# Metabolites detected in lungs of female ApoE-deficient mice after 3 months of filtered-air sham exposure (rows 1–302 of 605)

Female ApoE-/- mice, a strain used to study atherosclerosis and smoke-induced lung injury, were kept in whole-body exposure chambers and received only filtered air for 3 months, as controls for tobacco aerosol exposure. A frozen lobe of the right lung was profiled for small molecules by untargeted liquid chromatography-mass spectrometry with positive and negative ionization, using a commercial standards library for identification.

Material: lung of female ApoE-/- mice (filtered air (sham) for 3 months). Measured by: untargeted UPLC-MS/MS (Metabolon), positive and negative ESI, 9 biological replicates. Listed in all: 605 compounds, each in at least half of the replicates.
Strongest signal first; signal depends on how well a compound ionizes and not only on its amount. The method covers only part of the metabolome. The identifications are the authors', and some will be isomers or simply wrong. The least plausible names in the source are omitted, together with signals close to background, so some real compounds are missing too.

Glutamic acid
Palmitic acid
Carnitine
Stearic acid
PC 16:0_16:1 (tentative)
Glycerophosphocholine
Betaine
CAR 2:0
PC 16:0_16:0
LPC 16:0
Choline
PC 16:0_20:4
PC 16:0_18:2
Aspartic acid
5-Aminovaleric acid betaine
PC 16:0_18:1
Nicotinamide
Oleic acid or Vaccenic acid
Creatine
LPC 18:0
Adenosine
Taurine
Alanine
SM 34:1;O2
Glutamine
Glycine
Proline
Phosphocholine
Linoleic acid
AMP
PC 14:0_16:0
PC 18:0_20:4
Ascorbic acid
Malic acid
Citrulline
PC 16:0_22:6
Arachidonic acid
Ergothioneine
Leucine
PC 18:0_18:2 (tentative)
Phosphate
Citric acid
Isoleucine
Xanthine
CAR 16:0
MG 16:0
Inosine
Phenylalanine
Palmitoleic acid
LPC 18:2
Threonic acid
LPC 18:1
Deoxycarnitine
MG 18:2
Glutathione
2-Hydroxyglutaric acid
Arginine
Methionine
Threonine
MG 20:4
SM 18:1;O2/24:1 or SM 18:2;O2/24:0 (tentative)
MG 18:1
Retinol
Serine
Asparagine
PC 18:0_18:1
Methyl phosphate
SM 18:0;O2/16:0 (tentative)
Tyrosine
PE P-16:0/20:4 (tentative)
PG 16:0_18:2
SM 42:3;O2 (tentative)
Fumaric acid
SM 18:2;O2/16:0 or SM 18:1;O2/16:1 (tentative)
Pantothenic acid
alpha-Tocopherol
PC 16:1_18:2 (tentative)
Cholesterol
CAR 18:1
Lactic acid
Valine
PG 16:0_18:1
Lysine
N-Acetylaspartic acid
FA 22:4
Phosphoethanolamine
GMP
LPC 20:4 (tentative)
Erythronic acid (tentative)
MG 16:1 (tentative)
CAR 14:0
Ribonic acid
DG 18:0_20:4 (tentative)
LPC 16:1 (tentative)
IMP
myo-Inositol
PC 18:2_18:2
PC 18:1_18:2 (tentative)
Glucose
PE 18:0_20:4
PC P-16:0/16:0 (tentative)
2-Aminoadipic acid
PC 18:2_20:4 (tentative)
Trigonelline
PC P-16:0/20:4 (tentative)
Glycerophosphoethanolamine
PE 16:0_20:4 (tentative)
PC 16:0_18:3 (tentative)
5'-Methylthioadenosine
Stachydrine
PS 18:0_18:1
PC 16:0_18:0
Hydroxyproline
3-Hydroxy-3-methylglutaric acid
Creatinine
CAR 18:0
PC 18:0_22:6
SM 18:1;O2/22:1 or SM 18:2;O2/22:0 or SM 16:1;O2/24:1 (tentative)
SM 33:1;O2 (tentative)
Uridine
Urea
Hypoxanthine
PE P-18:0/20:4 (tentative)
CAR 16:1 (tentative)
Ribulonic acid or Xylulonic acid (tentative)
Glycerophosphoglycerol
Pyroglutamic acid
SM 18:1;O2/18:0
PG 16:0_16:1 (tentative)
Docosahexaenoic acid
LPS 18:0 (tentative)
Succinic acid
Arabonic acid or Xylonic acid
CAR 4:0
CMP
FA 20:1
Glyceric acid
FA 20:3
DG 16:0_20:4 (tentative)
CAR 18:2 (tentative)
CAR 3:0
LPE 16:0
CAR 20:4
13-HODE or 9-HODE
SM 38:1;O2 (tentative)
Sphingosine
Glutathione disulfide
PS 16:0_18:1
Tryptophan
Gulonic acid (tentative)
3-Hydroxybutyrylcarnitine
Guanosine
LPE 18:0
gamma-Glu-Gln
gamma-Glu-Glu
6-keto-Prostaglandin F1alpha
FA 18:3
PE 18:1_20:4 (tentative)
CAR 16:0;OH
PC 18:1_22:6 (tentative)
SM 18:1;O2/22:0 (tentative)
FA 22:5
PE 16:0_18:2
LPG 16:0 (tentative)
Thioproline
FA 20:2
CAR 18:1;OH
Cytidine
GABA
PG 16:0_16:0
Prostaglandin E2
Arachidic acid
Sphingadienine
DG 16:0_18:2 (tentative)
2-Oxoglutaric acid
N6-Carboxymethyllysine
Allantoin
Galactonic acid
gamma-Glu-Gly
PC P-16:0/16:1 (tentative)
Aconitic acid
Uric acid
Itaconic acid
PE P-16:0/18:1 (tentative)
CAR 12:0
PC P-16:0/18:1 (tentative)
Trimethylamine N-oxide
PE 16:0_18:1
PC 14:0_20:4 (tentative)
PE 16:0_22:6 (tentative)
DG 18:1_20:4 (tentative)
SM 18:1;O2/14:0 or SM 16:1;O2/16:0 (tentative)
Histidine
LPE P-16:0 (tentative)
Cysteine
Orotidine
Sulfate (tentative)
Guanidoacetic acid
MG 22:6
SM 18:1;O2/18:1 or SM 18:2;O2/18:0
CAR 14:1 (tentative)
beta-Alanine
LPG 18:1 (tentative)
FA 17:1
MG 14:0
MG 20:3
SM 38:2;O2 (tentative)
Hypotaurine
PI 16:0_20:4 (tentative)
LPC 16:0 (tentative)
Indoxyl sulfate
LPE 18:1
12-HHTrE
PC P-16:0/18:2 (tentative)
Methionine sulfoxide
Adenine
Sedoheptulose
LPG 18:2 (tentative)
SM 18:2;O2/24:2 (tentative)
LPE 20:4 (tentative)
PE 18:0_18:2 (tentative)
Cer 18:1;O2/16:0
PE 18:1_18:2 (tentative)
Orotic acid
Spermidine
SM 41:2;O2 (tentative)
Oxalic acid
S-Methylglutathione
SM 36:0;O2 (tentative)
N6,N6,N6-Trimethyllysine
SM 40:3;O2 (tentative)
N-Acetylalanine
Ethylmalonic acid
N-Acetyltaurine
1-Methylhistamine
Nonadecanoic acid
gamma-Carboxyglutamic acid
DG 16:0_22:6 (tentative)
1,5-Anhydroglucitol
PE 18:0_22:6 (tentative)
Pyruvic acid
PE P-16:0/18:2 (tentative)
1-Methyl-4-imidazoleacetic acid
CAR 5:0
Sedoheptulose 7-phosphate
SM 18:1;O2/24:0
Uracil
Dimethylglycine
DG 18:1_18:2
Nicotinamide N-oxide
LPI 18:0
Glycerol 3-phosphate
DG 16:0_18:1 (tentative)
PI 18:1_20:4 (tentative)
N-Acetylglucosamine or N-Acetylgalactosamine
UMP
S-Adenosylhomocysteine
Cer 18:2;O2/16:0 (tentative)
PE 18:1_18:1
3-Ureidopropionic acid
CAR 17:0 (tentative)
CAR 8:0
Prostaglandin F2alpha
Phenol sulfate
Homoserine or Homoserine lactone
Pipecolic acid
Methylsuccinic acid
Mead acid
PS 16:0_18:2
Histamine
Galactosylhydroxylysine
N-Acetylneuraminic acid
PE 18:1_22:6 (tentative)
SM 37:1;O2 (tentative)
EPA
N-Acetylmethionine
N-Acetylserine
N-Glycolylneuraminic acid
FA 22:1
HexCer 18:1;O2/16:0
CAR 6:0
Dehydroascorbic acid
PE 18:0_18:1
Ophthalmic acid
CAR 20:1 (tentative)
FA 16:2
Sphinganine
Glucuronic acid
3-Hydroxybutyric acid
FAD
DG 14:0_18:1 or DG 16:0_16:1 (tentative)
Glucose 6-phosphate
4-Guanidinobutanoic acid
LPE P-18:0 (tentative)
FA 19:1
LPC P-16:0 (tentative)
DG 30:1 (tentative)
CAR 10:1
LPI 20:4 (tentative)
Carnosine
CAR 6:0;OH
N-Acetylglutamine

Glutamate, free fatty acids, carnitine and abundant phosphatidylcholines lead the list, including PC 16:0_16:0, the dipalmitoyl species that is the main lipid of lung surfactant. Ion intensities depend on how readily each compound ionizes, so ranks across chemical classes are only approximate. Whole lung contains blood, so some plasma metabolites contribute.